Title: Agmatine

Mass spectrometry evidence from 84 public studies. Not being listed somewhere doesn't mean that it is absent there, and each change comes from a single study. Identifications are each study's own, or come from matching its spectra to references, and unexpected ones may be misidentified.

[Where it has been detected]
• feces (Homo sapiens): 13 studies
• feces (Mus musculus): 6 studies
• leaf (Arabidopsis thaliana): 3 studies
• cecal contents (Gallus gallus): 3 studies
• cecal contents (Mus musculus): 3 studies
• feces (Rattus norvegicus): 3 studies
• leaf (Arabidopsis thaliana with Pseudomonas syringae): 2 studies
• rumen fluid (Bos taurus): 2 studies
• saliva (Homo sapiens): 2 studies
• grain (Oryza sativa): 2 studies
• intestinal contents (Acrossocheilus fasciatus): 1 study
• seed (Amaranthus caudatus): 1 study
• seed (Amaranthus cruentus): 1 study
• seed (Amaranthus hypochondriacus): 1 study
• jejunal contents (Anas platyrhynchos): 1 study
• whole body (Anopheles coluzzii with Plasmodium falciparum): 1 study
• leaf (Arabidopsis thaliana with Botrytis cinerea): 1 study
• cultured cells (Bacillus siamensis): 1 study
• cultured cells (Bacteria): 1 study
• mesophyll cells (Brassica napus): 1 study
• young adult (Caenorhabditis elegans): 1 study
• leaf (Camellia lanceoleosa): 1 study
• root (Camellia lanceoleosa): 1 study
• stem (Camellia lanceoleosa): 1 study
• cultured cells (Candidatus Pelagibacter): 1 study
• leaf (Chimonobambusa quadrangularis): 1 study
• root (Cucurbita pepo): 1 study
• bract (Ephedra monosperma): 1 study
• stem (Ephedra monosperma): 1 study
• cultured cells (Escherichia coli): 1 study
• heart (Homo sapiens): 1 study
• colostrum (Homo sapiens): 1 study
• sputum (Homo sapiens): 1 study
• 22Rv1 cells (Homo sapiens): 1 study
• ISE6 cells (Ixodes scapularis): 1 study
• ISE6 cells (Ixodes scapularis with Anaplasma phagocytophilum): 1 study
• ISE6 cells (Ixodes scapularis with Borrelia burgdorferi): 1 study
• ISE6 cells (Ixodes scapularis with Rickettsia buchneri): 1 study
• cultured cells (Klebsiella pneumoniae): 1 study
• seed (Medicago truncatula): 1 study
• intestinal contents (Micropterus salmoides): 1 study
• intestinal contents (Mus musculus): 1 study
• colonic contents (Mus musculus): 1 study
• leaf (Nicotiana tabacum): 1 study
• root (Nicotiana tabacum): 1 study
• cultured cells (Nostoc sp.): 1 study
• flower (Oldenlandia corymbosa): 1 study
• fruit (Oldenlandia corymbosa): 1 study
• leaf (Oldenlandia corymbosa): 1 study
• root (Oldenlandia corymbosa): 1 study
• stem (Oldenlandia corymbosa): 1 study
• flower (Oldenlandia diffusa): 1 study
• fruit (Oldenlandia diffusa): 1 study
• leaf (Oldenlandia diffusa): 1 study
• root (Oldenlandia diffusa): 1 study
• stem (Oldenlandia diffusa): 1 study
• rhizome (Paris fargesii): 1 study
• rhizome (Paris forrestii): 1 study
• rhizome (Paris polyphylla var. yunnanensis): 1 study
• cultured cells (Prochlorococcus marinus): 1 study
• cultured cells (Proteus mirabilis): 1 study
• cecal content (Rattus norvegicus): 1 study
• intestine (Seriola dumerili): 1 study
• intestinal contents (Siniperca chuatsi): 1 study
• leaf (Solanum tuberosum): 1 study
• cecal content (Sus scrofa): 1 study
• jejunal contents (Sus scrofa): 1 study
• cultured cells (Synechococcus sp.): 1 study
• feces (Trachemys scripta elegans): 1 study
• leaf (Triticum aestivum): 1 study
• leaf (Vitis vinifera): 1 study
• leaf (Zea mays): 1 study
• pasture forage (microbial community): 1 study
• aerobic granular sludge (microbial community): 1 study
• fermented vegetable (microbial community with Brassica napus with Allium chrysanthum): 1 study

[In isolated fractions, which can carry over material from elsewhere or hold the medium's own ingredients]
• culture medium (Enterobacter ludwigii): 1 study
• cultured cells, culture medium (Enterococcus faecalis): 1 study
• cultured cells, culture medium (Morganella morganii): 1 study
• root, root exudates (Musa acuminata): 1 study
• cultured cells, culture medium (Proteus mirabilis): 1 study
• cultured cells, culture medium (Providencia stuartii): 1 study

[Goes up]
• live P. distasonis culture vs heat-killed inoculum (24 h in BHI), in BHI culture supernatant of Parabacteroides distasonis NSP007: quantified only in live culture (n=3)
• podophyllotoxin vs control, in colonic feces of Sprague-Dawley rats: 8.6-fold (n=7)
• fermentation day 5 vs day 0, in Huang Suan fermented vegetable made from young rapeseed pods and Allium chrysanthum: 2-fold (n=3)
• fermentation day 10 vs day 0, in Huang Suan fermented vegetable made from young rapeseed pods and Allium chrysanthum: 2-fold (n=3)
• fermentation day 20 vs day 0, in Huang Suan fermented vegetable made from young rapeseed pods and Allium chrysanthum: 1.7-fold (n=3)
• esca chlorotic leaves vs healthy vines, in leaves of field-grown Vitis vinifera 'Malvasia Fina' vines: 1.7-fold (n=6)

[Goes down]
• Charles River (hyperparasitemia-susceptible) vs Jackson (resistant) vendor mice, in cecal content of 7-week-old female C57BL/6 mice: 2.7-fold (n=6)
• Envigo (hyperparasitemia-susceptible) vs Jackson (resistant) vendor mice, in cecal content of 7-week-old female C57BL/6 mice: 2.2-fold (n=6)
• black rice varieties vs brown rice varieties, in mature unmilled grains of Asian rice (Oryza sativa) varieties: 6.5-fold (n=4)
• red rice varieties vs brown rice varieties, in mature unmilled grains of Asian rice (Oryza sativa) varieties: 5.7-fold (n=4)
• high-fat diet vs control diet, in intestinal contents of largemouth bass (Micropterus salmoides): 3.3-fold (n=6)
• esca scorched vs chlorotic leaves, in leaves of field-grown Vitis vinifera 'Malvasia Fina' vines: 2.2-fold (n=6)
• chemical plus bio-organic fertilizer vs chemical fertilizer alone, in roots of Nicotiana tabacum plants grown in rhizoboxes: 7.3-fold (n=3)
• chemical plus organic fertilizer vs chemical fertilizer alone, in roots of Nicotiana tabacum plants grown in rhizoboxes: 6.4-fold (n=3)

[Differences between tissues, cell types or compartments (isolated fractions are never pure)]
• flower vs leaf, in Oldenlandia corymbosa: 1.8-fold higher (n=6)
• flower vs leaf, in Oldenlandia diffusa: 1.8-fold higher (n=6)
• fruit vs flower, in Oldenlandia corymbosa: 4.5-fold lower (n=6)
• fruit vs flower, in Oldenlandia diffusa: 4.3-fold lower (n=6)
• leaf vs root, in Oldenlandia corymbosa: 1.7-fold higher (n=6)
• leaf vs root, in Oldenlandia diffusa: 1.5-fold higher (n=6)
• stem vs root, in Oldenlandia corymbosa: 1.6-fold lower (n=6)
• stem vs leaf, in Camellia lanceoleosa: 8.2-fold higher (n=3)